## Annotated leaf metabolites of Aldama filifolia

Dried leaves of Aldama filifolia, a Brazilian Asteraceae, were extracted with aqueous ethanol and defatted with hexane. The extract was analysed by liquid chromatography with high-resolution mass spectrometry. It formed part of a screen of Asteraceae species for inhibitors of Leishmania major dihydroorotate dehydrogenase, an enzyme of de novo pyrimidine biosynthesis.

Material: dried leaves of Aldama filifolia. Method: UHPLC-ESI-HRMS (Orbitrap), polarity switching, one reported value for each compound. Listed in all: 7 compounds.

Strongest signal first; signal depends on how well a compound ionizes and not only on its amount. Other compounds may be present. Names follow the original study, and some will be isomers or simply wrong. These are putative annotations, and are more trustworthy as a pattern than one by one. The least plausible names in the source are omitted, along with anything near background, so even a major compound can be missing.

Quinic acid; Quercetin 3-O-glucuronide; Cryptochlorogenic acid; 1,5-Dicaffeoylquinic acid; Methyl 5-O-caffeoylquinate; 5-O-Feruloylquinic acid; Ferulic acid.

Quinic acid, quercetin 3-O-glucuronide and caffeoyl- and feruloylquinic acid esters make up this list. Free ferulic acid is detected only at trace signal.